**PC 37:6**

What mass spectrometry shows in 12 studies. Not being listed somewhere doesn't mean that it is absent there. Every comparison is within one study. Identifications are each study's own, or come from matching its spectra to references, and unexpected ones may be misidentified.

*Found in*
* blood plasma (Homo sapiens)  3 studies
* liver (Mus musculus)  2 studies
* young adult (Caenorhabditis elegans)  1 study
* blood (Homo sapiens)  1 study
* blood serum (Homo sapiens)  1 study
* gastrocnemius muscle (Mus musculus)  1 study
* heart (Mus musculus)  1 study
* ovary (Mytilus edulis)  1 study
* testis (Mytilus edulis)  1 study
* liver (Rattus norvegicus)  1 study

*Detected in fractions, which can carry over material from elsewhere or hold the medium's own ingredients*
* retina, photoreceptor outer segments (Danio rerio)  1 study

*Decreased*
* hepatocyte PGC-1α4 overexpression vs Alb-Cre control, females on MASLD diet — liver of female mice fed a high-fat, high-fructose, cholesterol-rich diet — 2.1× (n=10)

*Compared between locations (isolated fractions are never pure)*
* ovary vs testis — Mytilus edulis — 1.6× lower (n=43)